Metabolites in mucus from ileal Peyer's patches of Bactrian camels (HILIC negative mode)

After the ileum of healthy Bactrian camels was opened and rinsed with saline, mucus was collected with cotton swabs from the surface of the Peyer's patches. In this species the ileum has the densest Peyer's patches and is a major site of antigen sampling. Metabolites were profiled by untargeted HILIC LC-MS/MS in negative ion mode.

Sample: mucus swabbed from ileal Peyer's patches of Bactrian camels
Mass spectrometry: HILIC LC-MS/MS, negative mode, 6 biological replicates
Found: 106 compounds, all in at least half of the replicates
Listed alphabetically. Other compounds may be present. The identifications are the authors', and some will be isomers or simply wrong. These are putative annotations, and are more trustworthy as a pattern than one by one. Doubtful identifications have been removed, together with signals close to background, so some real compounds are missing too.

12-Ketodeoxycholic acid; 2-Aminoadipic acid; 2-Hydroxy-3-methylbutyric acid; 2-Hydroxyisobutyric acid; 2-Hydroxyisocaproic acid; 2-Methylcitric acid; 2-Oxoglutaric acid; 3-Hydroxy-3-methylglutaric acid; 3-Hydroxybutyric acid; 3-Methyl-2-oxobutanoic acid.
4-Guanidinobutanoic acid; 4-Hydroxycinnamic acid; 5-Methyluridine; 7-Ketodeoxycholic acid; Acetylglycine; Adenine; ADP; Allantoin; alpha-Linolenic acid; Arachidonic acid.
Argininosuccinic acid; Asparagine; Azelaic acid; Benzoic acid; cAMP; Caproic acid; Carbamoylaspartic acid; Carnosine; Cholic acid; cis-Aconitic acid.
Citric acid; CMP; Creatinine; Cystathionine; Cysteic acid; dCMP; Deoxycholic acid; Deoxyguanosine; Desaminotyrosine; dTMP.
EPA; Ferulic acid; Gluconic acid; Glucose; Glucose 6-phosphate; Glucuronic acid; Glutamic acid; Glutamine; Gly-Leu; Glyceric acid.
Guanosine; Hexadecanedioic acid; Hydroxyphenyllactic acid; Hypotaurine; Hypoxanthine; IMP; Indole-3-acetic acid; Indole-3-carboxylic acid; Indolelactic acid; Isethionic acid.
Isoleucine; Kynurenic acid; Lactic acid; Lauric acid; Lithocholic acid; LPA 16:0; LPA 18:1; Malic acid; Methionine; myo-Inositol.
N-Acetylalanine; N-Acetylglucosamine; N-Acetylglucosamine 6-phosphate; N-Acetylleucine; N-Acetylserine; N-Acetylvaline; N-Glycolylneuraminic acid; Nicotinic acid; Ornithine; Orotic acid.
Pantothenic acid; PE 16:0_18:2; Pentadecanoic acid; Phenylacetylglycine; Pseudouridine; Pyroglutamic acid; Pyrophosphate; Riboflavin; Ribose; Ribulose 5-phosphate.
S-Adenosylhomocysteine; Sebacic acid; Succinic acid; Taurine; Taurochenodeoxycholic acid; Taurocholic acid; Taurodeoxycholic acid; Tetradecanedioic acid; Threonic acid; Threonine.
Thymidine; Tryptophan; Tyrosine; UMP; Uracil; Xanthosine.

Taurine-conjugated bile acids appear alongside the secondary bile acids deoxycholic and lithocholic acid, which are formed by gut bacteria. Microbial and dietary aromatic compounds such as indolelactic acid, indole-3-acetic acid and ferulic acid are also present.